**cis-Aconitic acid**

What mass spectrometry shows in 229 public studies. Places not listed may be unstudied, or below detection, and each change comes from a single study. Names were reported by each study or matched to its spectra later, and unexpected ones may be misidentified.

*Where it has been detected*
* blood serum (Homo sapiens)  10 studies
* blood serum (Mus musculus)  10 studies
* feces (Homo sapiens)  9 studies
* blood plasma (Homo sapiens)  8 studies
* urine (Homo sapiens)  6 studies
* liver (Mus musculus)  6 studies
* feces (Mus musculus)  5 studies
* blood serum (Rattus norvegicus)  5 studies
* blood plasma (Mus musculus)  4 studies
* milk (Bos taurus)  2 studies
* blood serum (Capra hircus)  2 studies
* cultured cells (Chlamydomonas reinhardtii)  2 studies
* cecal contents (Gallus gallus)  2 studies
* synovial fluid (Homo sapiens)  2 studies
* THP-1 cells (Homo sapiens)  2 studies
* shoot (Lotus japonicus)  2 studies
* hippocampus (Mus musculus)  2 studies
* bone marrow-derived macrophages (Mus musculus)  2 studies
* blood plasma (Rattus norvegicus)  2 studies
* tuber (Solanum tuberosum)  2 studies
* cultured cells (Staphylococcus aureus)  2 studies
* milk (Sus scrofa)  2 studies
* cultured cells (Acidithiobacillus ferrooxidans)  1 study
* salivary gland (Aedes aegypti)  1 study
* skin (Ahaetulla prasina)  1 study
* whole body (Anopheles coluzzii with Plasmodium falciparum)  1 study
* leaf (Arabidopsis thaliana)  1 study
* seedling (Arabidopsis thaliana)  1 study
* cell suspension culture (Arabidopsis thaliana)  1 study
* aerial parts (Arabidopsis thaliana)  1 study
* leaf (Arachis hypogaea)  1 study
* leaf (Avena sativa)  1 study
* whole larva (Bombyx mori)  1 study
* milk (Bos grunniens)  1 study
* blood plasma (Bos taurus)  1 study
* mesophyll cells (Brassica napus)  1 study
* milk (Bubalus bubalis)  1 study
* leaf (Camelina sativa)  1 study
* leaf (Camellia sinensis)  1 study
* milk (Camelus bactrianus)  1 study
* cultured cells (Candida albicans)  1 study
* cultured cells (Candida glabrata)  1 study
* blood plasma (Capra hircus)  1 study
* rumen fluid (Capra hircus)  1 study
* milk (Capra hircus)  1 study
* uterus (Capra hircus)  1 study
* shoot apical meristem (Carica papaya)  1 study
* seed (Chenopodium quinoa)  1 study
* cultured cells (Chlorella sp.)  1 study
* cultured cells (Chromochloris zofingiensis)  1 study
* pistil (Clematis)  1 study
* whole plant (Cremastra appendiculata)  1 study
* leaf (Cucumis sativus)  1 study
* root (Cucurbita pepo)  1 study
* intestinal contents (Cyprinus carpio)  1 study
* hindgut (Cyprinus carpio)  1 study
* hindgut (Cyprinus carpio with Aeromonas hydrophila)  1 study
* larva (Danio rerio)  1 study
* hemolymph (Drosophila melanogaster)  1 study
* brain (Eleutheronema tetradactylum)  1 study
* liver (Eleutheronema tetradactylum)  1 study
* cultured cells (Enterococcus faecalis)  1 study
* milk (Equus asinus)  1 study
* milk (Equus caballus)  1 study
* cultured cells (Escherichia coli)  1 study
* blood serum (Gallus gallus)  1 study
* liver (Gallus gallus)  1 study
* tuber (Gastrodia elata with Heyndrickxia coagulans)  1 study
* leaf (Ginkgo biloba)  1 study
* root (Glycine max)  1 study
* seed (Glycine max)  1 study
* HONE-1 cells (Homo sapiens)  1 study
* T47D cells (Homo sapiens)  1 study
* HCCLM3 cells (Homo sapiens)  1 study
* HAP1 cells (Homo sapiens)  1 study
* vagina (Homo sapiens)  1 study
* MDA-MB-231 cells (Homo sapiens)  1 study
* brain organoids (Homo sapiens)  1 study
* U2OS cells (Homo sapiens)  1 study
* engineered heart tissue (Homo sapiens)  1 study
* colon (Homo sapiens)  1 study
* tear fluid (Homo sapiens)  1 study
* pluripotent stem cells (Homo sapiens)  1 study
* definitive endoderm (Homo sapiens)  1 study
* ciPTEC cells (Homo sapiens)  1 study
* Calu-3 cells (Homo sapiens)  1 study
* HEK293T cells (Homo sapiens)  1 study
* sputum (Homo sapiens)  1 study
* embryonic stem cells (Homo sapiens)  1 study
* saliva (Homo sapiens)  1 study
* MIA PaCa-2 cells (Homo sapiens)  1 study
* semen (Homo sapiens)  1 study
* ciPTEC-14.4 cells (Homo sapiens)  1 study
* activated T cells (Homo sapiens)  1 study
* milk (Homo sapiens)  1 study
* small cell lung cancer cells (Homo sapiens)  1 study
* flower (Kalanchoe fedtschenkoi)  1 study
* shoot tip (Kalanchoe fedtschenkoi)  1 study
* root tip (Kalanchoe fedtschenkoi)  1 study
* cultured cells (Klebsiella pneumoniae)  1 study
* cultured cells (Komagataella phaffii)  1 study
* shoot (Lotus burttii)  1 study
* shoot (Lotus corniculatus)  1 study
* shoot (Lotus creticus)  1 study
* shoot (Lotus filicaulis)  1 study
* shoot (Lotus tenuis)  1 study
* shoot (Lotus uliginosus)  1 study
* colon (Macaca fascicularis)  1 study
* root (Medicago sativa)  1 study
* leaf (Medicago sativa)  1 study
* seed (Medicago truncatula)  1 study
* cultured cells (Mesotaenium endlicherianum)  1 study
* glioblastoma (Mus musculus)  1 study
* duodenal contents (Mus musculus)  1 study
* jejunal contents (Mus musculus)  1 study
* ileal contents (Mus musculus)  1 study
* colon contents (Mus musculus)  1 study
* placenta (Mus musculus)  1 study
* femur (Mus musculus)  1 study
* feces (Mus musculus with Rhizopus microsporus)  1 study
* colon (Mus musculus)  1 study
* hepatocellular carcinoma (Mus musculus)  1 study
* BV-2 cells (Mus musculus)  1 study
* frontal lobe (Mus musculus)  1 study
* 4T1 tumor (Mus musculus)  1 study
* brain (Mus musculus)  1 study
* gastrocnemius muscle (Mus musculus)  1 study
* subcutaneous adipose tissue (Mus musculus)  1 study
* heart (Mus musculus)  1 study
* stomach (Mus musculus)  1 study
* kidney (Mus musculus)  1 study
* uterus (Mus musculus)  1 study
* peritoneal macrophages (Mus musculus)  1 study
* cerebral cortex (Mus musculus)  1 study
* bone marrow stromal cells (Mus musculus)  1 study
* cultured cells (Mycobacterium tuberculosis)  1 study
* leaf (Nicotiana tabacum with Bacillus velezensis)  1 study
* leaf (Nicotiana tabacum)  1 study
* root (Nicotiana tabacum)  1 study
* blood serum (Oreochromis niloticus)  1 study
* abdominal aorta (Oryctolagus cuniculus)  1 study
* developing grain (Oryza sativa)  1 study
* leaf (Oryza sativa)  1 study
* seed (Oryza sativa)  1 study
* blood serum (Ovis aries)  1 study
* milk (Ovis aries)  1 study
* root (Panicum virgatum with Laccaria bicolor)  1 study
* rhizome (Paris polyphylla)  1 study
* mycelium (Penicillium italicum)  1 study
* root (Peucedanum praeruptorum)  1 study
* stem (Peucedanum praeruptorum)  1 study
* leaf (Peucedanum praeruptorum)  1 study
* flower (Peucedanum praeruptorum)  1 study
* fruit (Peucedanum praeruptorum)  1 study
* phloem (Populus tremula)  1 study
* cambium (Populus tremula)  1 study
* expanding xylem (Populus tremula)  1 study
* mature xylem (Populus tremula)  1 study
* stem (Prunus mume)  1 study
* stem (Prunus mume with Prunus persica)  1 study
* liver (Rattus norvegicus)  1 study
* feces (Rattus norvegicus)  1 study
* kidney (Rattus norvegicus)  1 study
* myocardium (Rattus norvegicus)  1 study
* urine (Rattus norvegicus)  1 study
* INS-1 cells (Rattus norvegicus)  1 study
* cultured cells (Saccharomyces cerevisiae)  1 study
* bark (Salix integra)  1 study
* bark (Salix miyabeana)  1 study
* flower (Salix songarica)  1 study
* leaf (Salix songarica)  1 study
* bark (Salix × jiangsuensis)  1 study
* cultured cells (Salmonella enterica)  1 study
* shoot (Secale cereale)  1 study
* intestine (Seriola dumerili)  1 study
* leaf (Solanum habrochaites)  1 study
* glandular trichome (Solanum habrochaites)  1 study
* leaf (Solanum lycopersicum)  1 study
* glandular trichome (Solanum lycopersicum)  1 study
* whole plant (Spirodela polyrhiza)  1 study
* cultured cells (Streptomyces virginiae)  1 study
* blood plasma (Sus scrofa)  1 study
* cervix (Sus scrofa)  1 study
* endometrium (Sus scrofa)  1 study
* blood serum (Sus scrofa)  1 study
* larva (Thitarodes xiaojinensis with Ophiocordyceps sinensis)  1 study
* ear (Triticum aestivum)  1 study
* anther (Triticum aestivum with Fusarium graminearum)  1 study
* leaf (Triticum aestivum)  1 study
* bloodstream form (Trypanosoma brucei)  1 study
* cultured cells (Yarrowia lipolytica)  1 study
* pasture forage (microbial community)  1 study
* compost (microbial community)  1 study
* enrichment culture (microbial community)  1 study
* compost (microbial community with Agaricus bisporus)  1 study
* fermented vegetable (microbial community with Brassica napus with Allium chrysanthum)  1 study
* stinky tofu brine (microbial community with Glycine max)  1 study

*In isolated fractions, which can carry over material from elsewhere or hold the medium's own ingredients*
* cultured cells, culture medium (Bacillus subtilis)  1 study
* duodenum, mucus (Camelus bactrianus)  1 study
* jejunum, mucus (Camelus bactrianus)  1 study
* ileum, mucus (Camelus bactrianus)  1 study
* leaf, nanovesicles (Eruca vesicaria subsp. sativa)  1 study
* cultured cells, culture medium (Escherichia coli)  1 study
* glioblastoma stem cells, culture medium (Homo sapiens)  1 study
* glioblastoma stem cells, culture medium (Homo sapiens with Rattus norvegicus)  1 study
* gastric cancer organoids, culture medium (Homo sapiens)  1 study
* cultured cells, culture medium (Limosilactobacillus fermentum)  1 study
* cultured cells, culture medium (Pseudarthrobacter oxydans)  1 study
* brain organoids, culture medium (Rattus norvegicus)  1 study
* cultured cells, culture medium (Staphylococcus epidermidis)  1 study
* cultured cells, culture medium (Staphylococcus saprophyticus)  1 study
* cultured cells, culture medium (Streptomyces sp. HU2014)  1 study
* gut microbiome culture, culture medium (microbial community)  1 study

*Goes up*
* Chlamydomonas reinhardtii cells; high light vs normal light, wild type: 2.2-fold (n=4)
* Chlamydomonas reinhardtii cells; high light vs normal light, vip1-1 mutant: 2.3-fold (n=4)
* Chlamydomonas reinhardtii cells; vip1-1 mutant vs wild type, normal light: 1.7-fold (n=4)
* Chlamydomonas reinhardtii cells; vip1-1 mutant vs wild type, both under high light: 1.7-fold (n=4)
* mycelium of Streptomyces strain KH13 (Streptomyces virginiae) scraped from CPDA plates; confrontation culture with fungal pathogen vs KH13 grown alone: 2-fold (n=3)
* dehulled developing grains from superior spikelets of field-grown rice; elevated temperature vs ambient, superior spikelets at 30 days after flowering: 1.6-fold (n=6)
* feces of female C57BL/6 mice; Yulin Tong Bu formula vs no treatment, both in PCOS model mice: 9.4-fold (n=6)
* human feces; inflammatory bowel disease vs healthy controls: 3.9-fold (n=43)
* leaves of field-grown rice during grain filling; elevated temperature vs ambient, 15 days after flowering: 1.8-fold (n=6)
* leaves of field-grown rice during grain filling; 30 vs 15 days after flowering, ambient temperature: 5.5-fold (n=6)
* roots of Nicotiana tabacum plants grown in rhizoboxes; chemical plus bio-organic fertilizer vs chemical fertilizer alone: 8.4-fold (n=3)
* roots of Nicotiana tabacum plants grown in rhizoboxes; chemical plus organic fertilizer vs chemical fertilizer alone: 7.2-fold (n=3)
* tubers of greenhouse-grown diploid potato lines; CE3130 scion vs CE3027 scion, both on CE3027 rootstock: 1.6-fold (n=5)

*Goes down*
* anthers of Triticum aestivum plants at flowering; Fusarium graminearum co-culture 24 h vs 0 h: 5.7-fold (n=3)
* blood serum of dairy goats; heat stress vs normal control: 8.6-fold (n=6)
* human ciPTEC-14.4 conditionally immortalized proximal tubule epithelial cells; serum-free medium (24 h) vs serum-containing medium: 2.7-fold (n=6)
* Chlamydomonas reinhardtii cells; 14-day nutrient starvation vs 24 h growth, wild type: 3.1-fold (n=5)
* Chlamydomonas reinhardtii cells; 14-day nutrient starvation vs 24 h growth, vip1-1 mutant: 3.7-fold (n=5)
* cells of Klebsiella pneumoniae clinical isolate AJ218; pooled human serum (2 h) vs RPMI 1640 medium, strain AJ218: 8.3-fold (n=6)
* cells of Klebsiella pneumoniae clinical isolate KPC2; pooled human serum (2 h) vs RPMI 1640 medium, strain KPC2: 42-fold (n=6)
* Candida albicans SC5314-derived cells grown in YNB + 2% glucose for 12 h; ATP16 deletion vs wild type: 3.7-fold (n=6)
* Candida albicans SC5314-derived cells grown in YNB + 2% glucose for 12 h; ATP16 deletion vs ATP16-complemented strain: 2.6-fold (n=6)
* Mesotaenium endlicherianum SAG 12.97 cells grown on solid medium; UV-B for 3 h vs control light at 3 h: 2.2-fold (n=3)
* Mesotaenium endlicherianum SAG 12.97 cells grown on solid medium; 3 h UV-B vs control light, at 4 h: 5.9-fold (n=3)
* Mesotaenium endlicherianum SAG 12.97 cells grown on solid medium; 3 h UV-B vs control light, at 6 h: 2.8-fold (n=3)
* primed human embryonic stem cells carrying doxycycline-inducible CRISPRi against OGDH; OGDH CRISPRi knockdown (doxycycline 4 days) vs uninduced: 1.9-fold (n=6)
* feces of female C57BL/6 mice; PCOS model (high-fat diet + DHEA) vs normal chow + vehicle: 110-fold (n=5)
* rosette leaves of soil-grown Arabidopsis thaliana Col-0 plants; stepwise salt acclimation to 75 mM NaCl vs no salt: 2.3-fold (n=6)
* rosette leaves of soil-grown Arabidopsis thaliana Col-0 plants; stepwise NaCl to 50 mM vs no added salt: 1.9-fold (n=5)
* rosette leaves of soil-grown Arabidopsis thaliana Col-0 plants; stepwise acclimation to 25 mM NaCl vs no added salt: 1.5-fold (n=6)
* rosette leaves of soil-grown Arabidopsis thaliana Col-0 plants; stepwise acclimation to 50 mM NaCl vs no added salt: 2.5-fold (n=6)
* rosette leaves of soil-grown Arabidopsis thaliana Col-0 plants; stepwise acclimation to 75 mM NaCl vs no added salt: 4.7-fold (n=6)
* leaves of young glasshouse-grown Camelina sativa plants from a diversity panel of accessions; drought (15–20% soil water content) vs well-watered, same accessions: 1.7-fold (n=34)
* whole 11-day-old Arabidopsis thaliana seedlings grown on agar plates; ahp2,3,5 triple mutant vs wild type, without NaCl: 12-fold (n=3)
* whole 11-day-old Arabidopsis thaliana seedlings grown on agar plates; ahp2,3,5 triple mutant vs wild type, both 200 mM NaCl for 24 h: 6-fold (n=3)
* whole 11-day-old Arabidopsis thaliana seedlings grown on agar plates; arr1,10,12 triple mutant vs wild type, both 200 mM NaCl for 24 h: 3.8-fold (n=3)
* shoots of Lotus filicaulis plants; gradual NaCl stress up to 150 mM vs control: 3.4-fold (n=6)
* shoots of Lotus japonicus Gifu B-129 plants; gradual NaCl stress up to 150 mM vs control: 2-fold (n=6)
* shoots of Lotus japonicus MG-20 plants; gradual NaCl stress up to 150 mM vs control: 1.8-fold (n=6)
* shoots of Lotus uliginosus var. LE G27 plants; gradual NaCl stress up to 150 mM vs control: 2.8-fold (n=6)
* shoots of 28-day-old soil-grown Lotus japonicus Gifu plants; stepwise NaCl to 150 mM vs no salt: 1.8-fold (n=7)
* stems of Peucedanum praeruptorum plants; fruiting vs vegetative stage (stem): 2.2-fold (n=3)
* Changsha stinky tofu fermentation brine; 15 days vs 0 days of fermentation: 22-fold (n=6)
* Changsha stinky tofu fermentation brine; 30 days vs 0 days of fermentation: 73-fold (n=6)
* Changsha stinky tofu fermentation brine; 45 days vs 0 days of fermentation: 54-fold (n=6)
* Changsha stinky tofu fermentation brine; 60 days vs 0 days of fermentation: 38-fold (n=6)
* abdominal subcutaneous adipose tissue of C57BL/6J mice; beinaglutide vs vehicle (7 weeks), both on a high-fat diet: 2.8-fold (n=6)
* tubers of greenhouse-grown diploid potato lines; CE3027 scion vs CE3130 scion, both on CE3130 rootstock: 1.9-fold (n=5)

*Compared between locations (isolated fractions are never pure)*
* Kalanchoe fedtschenkoi; root tip vs mature leaf: 2.4-fold lower (n=3)
* Kalanchoe fedtschenkoi; stem vs mature leaf: 23-fold lower (n=3)